# PS 42:4

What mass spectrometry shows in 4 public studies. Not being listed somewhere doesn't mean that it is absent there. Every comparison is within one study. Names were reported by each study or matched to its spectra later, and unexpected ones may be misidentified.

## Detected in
- esophageal squamous cell carcinoma cells (Homo sapiens) — 1 study
- cerebral cortex (Mus musculus) — 1 study
- leaf (Solanum lycopersicum) — 1 study

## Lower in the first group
- FACS sorting vs directly pelleted — thioglycollate-elicited peritoneal macrophages of 12-week-old C57BL/6 mice — 5.7× (n=5)
- antibody staining plus FACS sorting vs directly pelleted — thioglycollate-elicited peritoneal macrophages of 12-week-old C57BL/6 mice — 6.1× (n=5)